Lipids detected in positive ion mode in Pseudomonas aeruginosa PA14 cell pellets

Cells of wild-type Pseudomonas aeruginosa PA14 and of a mutant lacking the outer membrane protein PlpD were grown in LB broth to mid-log phase, washed and extracted for lipids, which were analysed by reversed-phase LC-MS in positive ion mode. PlpD carries a patatin-like domain with phospholipase activity in vitro. This domain was thought to be translocated across the outer membrane, but the study found that it sits in the periplasm. The names here are those found across both strains together.

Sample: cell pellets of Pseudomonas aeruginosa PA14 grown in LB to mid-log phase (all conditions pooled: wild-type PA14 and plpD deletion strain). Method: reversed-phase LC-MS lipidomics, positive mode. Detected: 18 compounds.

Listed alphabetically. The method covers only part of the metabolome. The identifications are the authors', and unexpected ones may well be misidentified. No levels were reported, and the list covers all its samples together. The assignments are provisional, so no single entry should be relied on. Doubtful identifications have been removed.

- DG 34:2
- DG 36:1
- LPE 16:1
- LPE 18:1
- LPG 16:0
- LPG 18:1
- PA 34:1
- PE 30:0
- PE 32:0
- PE 32:1
- PE 32:2
- PE 34:2
- PG 30:0
- PG 32:0
- PG 32:1
- PG 32:2
- PG 34:1
- PG 34:2

Phosphatidylethanolamine and phosphatidylglycerol species make up most of the list, as expected for a Gram-negative bacterial membrane. Their total chain lengths are 30 to 34 carbons with up to two double bonds. Apart from the 30:0 species, they fit combinations of the 16:0, 16:1 and 18:1 acyl chains common in Pseudomonas. Identifications rest on library matching of mass and retention time and are putative.